# TG 14:0_32:1

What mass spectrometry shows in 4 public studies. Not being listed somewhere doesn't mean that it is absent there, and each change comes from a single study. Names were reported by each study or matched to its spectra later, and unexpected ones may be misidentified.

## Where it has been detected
• N/TERT-1 cells (Homo sapiens)  1 study
• 786-O xenograft tumor (Homo sapiens with Mus musculus)  1 study
• breast cancer cell lines (Homo sapiens)  1 study
• EO771 cells (Mus musculus)  1 study